== Serum lipids in stage IV clear cell renal cell carcinoma compared with healthy controls (Homo sapiens) ==

Serum from untreated patients with advanced (stage IV) clear cell renal cell carcinoma, drawn before surgery, was compared with serum from healthy individuals. Lipids were profiled by reverse-phase UPLC–QTOF mass spectrometry in negative ion mode. Cholic acid is a primary bile acid made in the liver from cholesterol.

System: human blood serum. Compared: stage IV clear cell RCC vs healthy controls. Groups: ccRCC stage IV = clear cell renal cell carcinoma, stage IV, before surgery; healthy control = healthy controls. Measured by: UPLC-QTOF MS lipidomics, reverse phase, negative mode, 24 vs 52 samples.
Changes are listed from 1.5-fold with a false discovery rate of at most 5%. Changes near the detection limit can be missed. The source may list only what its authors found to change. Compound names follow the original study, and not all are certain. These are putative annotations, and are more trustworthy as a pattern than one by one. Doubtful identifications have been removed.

Of 11 compounds tested, none was higher and 4 lower in “ccRCC stage IV” than in “healthy control”.

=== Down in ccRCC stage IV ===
- 2-Hydroxymyristic acid	6×, 13/14 agree
- Cholic acid	2.7×, 17/24 agree
- LPC 16:0	1.9×, 20/24 agree
- Lauric acid	1.6×, 22/24 agree

Four serum species are lower in patients with stage IV disease: 2-hydroxymyristic acid, the primary bile acid cholic acid, LPC 16:0 and lauric acid. Bile acid and free fatty acid levels in serum depend strongly on recent meals, and advanced cancer can alter appetite and liver function, so systemic effects of disease may contribute.